## Apigenin 7-glucoside

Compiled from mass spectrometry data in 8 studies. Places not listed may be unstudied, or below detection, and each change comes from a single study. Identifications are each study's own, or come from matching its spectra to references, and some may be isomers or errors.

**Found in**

- leaf (Achillea millefolium): 1 study
- leaf (Achyrocline satureioides): 1 study
- leaf (Blanchetia heterotricha): 1 study
- leaf (Chresta exsucca): 1 study
- leaf (Chresta hatschbachii): 1 study
- leaf (Chresta martii): 1 study
- leaf (Chresta pycnocephala): 1 study
- plant-based burger (Cicer arietinum with Beta vulgaris with Daucus carota with Allium cepa with Allium sativum with Avena sativa with Manihot esculenta): 1 study
- hypocotyl (Cucurbita moschata): 1 study
- leaf (Cynara scolymus): 1 study
- leaf (Dasyphyllum brasiliense): 1 study
- leaf (Gymnanthemum amygdalinum): 1 study
- stem (Hemerocallis citrina): 1 study
- leaf (Hemerocallis citrina): 1 study
- flower (Hemerocallis citrina): 1 study
- leaf (Heterocoma gracilis): 1 study
- leaf (Matricaria chamomilla): 1 study
- feces (Mus musculus): 1 study
- leaf (Osmanthus fragrans): 1 study
- leaf (Tanacetum parthenium): 1 study
- leaf (Vernonanthura phosphorica): 1 study
- flower (Vitex negundo): 1 study
- leaf (Vitex negundo): 1 study

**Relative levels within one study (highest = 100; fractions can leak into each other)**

- Vitex negundo: flower 100, leaf 24, stem 2

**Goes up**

- black rice varieties vs brown rice varieties [mature unmilled grains of Asian rice (Oryza sativa) varieties]: quantified only in black rice (n=4)
- black rice varieties vs red rice varieties [mature unmilled grains of Asian rice (Oryza sativa) varieties]: quantified only in black rice (n=24)

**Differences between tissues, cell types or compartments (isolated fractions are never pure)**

- flower vs stem [Vitex negundo]: 48-fold higher (n=3)
- flower vs leaf [Vitex negundo]: 4.2-fold higher (n=3)
- flowers vs leaves [freeze-dried tissue of field-grown Hemerocallis citrina cv. Datonghuanghua plants]: 4.1-fold lower (n=3, technical repeats)
- stem vs leaf [Vitex negundo]: 11-fold lower (n=3)